Metabolite changes in human Hep-G2 cells after 3-bromopyruvate

Hep-G2 hepatoblastoma cells were treated for 2 h with 3-bromopyruvic acid at a subtoxic concentration, or with water, which was its solvent. 3-Bromopyruvate is a reactive pyruvate analogue that alkylates thiols and inhibits glycolytic enzymes such as GAPDH and hexokinase 2. Metabolites were measured by negative-mode reversed-phase LC-MS.

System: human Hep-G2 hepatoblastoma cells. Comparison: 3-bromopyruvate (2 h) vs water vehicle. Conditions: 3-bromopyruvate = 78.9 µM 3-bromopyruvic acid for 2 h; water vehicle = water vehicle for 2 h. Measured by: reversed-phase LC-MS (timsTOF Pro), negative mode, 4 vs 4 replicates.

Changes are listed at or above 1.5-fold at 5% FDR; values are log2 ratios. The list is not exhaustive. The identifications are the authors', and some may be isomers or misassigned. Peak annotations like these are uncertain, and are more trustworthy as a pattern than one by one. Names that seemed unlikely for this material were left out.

Of 36 compounds compared, 1 was higher and 15 lower in “3-bromopyruvate” than in “water vehicle”.

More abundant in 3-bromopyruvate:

| Molecule | Log2 fold change | Replicates agreeing | q |
| --- | --- | --- | --- |
| Ribulose 5-phosphate | +0.7 | 4/4 | 0.007 |

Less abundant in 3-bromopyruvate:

| Name | Log2 fold change | Replicates agreeing | q |
| --- | --- | --- | --- |
| Glutathione disulfide | -2.5 | 4/4 | 3e-05 |
| Sedoheptulose 7-phosphate | -1.9 | 4/4 | 5e-05 |
| CMP-N-acetylneuraminic acid | -1.7 | 4/4 | 0.001 |
| Glutathione | -1.6 | 3/3 | 0.01 |
| AMP | -1.4 | 4/4 | 0.005 |
| UDP-galactose | -1.2 | 4/4 | 0.001 |
| LPE 16:0 | -1.1 | 4/4 | 0.005 |
| LPE 14:0 | -1.1 | 4/4 | 0.007 |
| UMP | -1.0 | 4/4 | 0.02 |
| LPS 18:1 | -1.0 | 4/4 | 0.001 |
| LPE 18:1 | -0.9 | 4/4 | 0.004 |
| GMP | -0.8 | 4/4 | 0.02 |
| dTMP | -0.8 | 4/4 | 0.005 |
| CMP | -0.7 | 4/4 | 0.03 |
| Adenylosuccinic acid | -0.7 | 4/4 | 0.02 |

Both reduced glutathione (2.9-fold) and glutathione disulfide (5.6-fold) fall, which fits the known thiol-alkylating reactivity of 3-bromopyruvate. Sedoheptulose 7-phosphate drops while ribulose 5-phosphate rises, and several nucleotides and lysophospholipids are lower.